Alicyclobacillus acidoterrestris extracellular vesicle metabolites under pH 2.5 acid shock versus pH 4.0

Alicyclobacillus acidoterrestris is an acidophilic, thermophilic spore-former that spoils juices and grows best near pH 4. Cells were acid-shocked by resuspension in the same medium adjusted to pH 2.5, while control cultures stayed at pH 4.0, and both were grown at 45 °C to log phase. Extracellular vesicles were then purified by filtration and ultracentrifugation, and their metabolites were profiled by HILIC LC-MS in negative ion mode.

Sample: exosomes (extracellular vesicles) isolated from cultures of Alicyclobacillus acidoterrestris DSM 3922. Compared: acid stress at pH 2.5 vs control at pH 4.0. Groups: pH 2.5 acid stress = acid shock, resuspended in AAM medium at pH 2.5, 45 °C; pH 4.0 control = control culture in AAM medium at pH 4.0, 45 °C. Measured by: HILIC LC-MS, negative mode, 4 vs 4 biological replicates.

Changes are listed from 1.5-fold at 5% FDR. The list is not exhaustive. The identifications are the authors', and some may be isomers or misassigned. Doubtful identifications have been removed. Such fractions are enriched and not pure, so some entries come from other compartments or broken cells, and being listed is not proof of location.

Of 45 compounds tested, 7 were higher and 17 lower in “pH 2.5 acid stress” than in “pH 4.0 control”.

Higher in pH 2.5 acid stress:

| metabolite | fold |
| --- | --- |
| Trehalose | 29x |
| NADP+ | 9.8x |
| Uracil | 5.5x |
| Pyroglutamic acid | 3.4x |
| GMP | 2x |
| NAD+ | 1.7x |
| UMP | 1.6x |

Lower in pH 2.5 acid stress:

| molecule | fold |
| --- | --- |
| Methionine | 38x |
| Ala-Gln | 18x |
| Lactic acid | 10x |
| Xanthosine | 9x |
| LPG 16:0 | 7.7x |
| cAMP | 6.1x |
| Anthranilic acid | 5x |
| Ala-Phe | 4.5x |
| Mannose | 4.3x |
| LPE 16:0 | 3.4x |
| 3-Hydroxybutyric acid | 3.2x |
| Phosphoenolpyruvic acid | 2.8x |
| Fructose | 2.6x |
| dAMP | 1.7x |
| ADP | 1.7x |
| Glucose 1-phosphate | 1.6x |
| Inosine | 1.5x |

Trehalose, a disaccharide that many bacteria accumulate as a protectant under stress, shows the largest rise, with NADP+ and uracil also higher after acid shock. Methionine, the dipeptide Ala-Gln, lactic acid and xanthosine fall the most. Vesicle preparations from whole cultures may include some medium-derived or cell-debris material, so changes reflect the recovered vesicle fraction rather than vesicle cargo alone.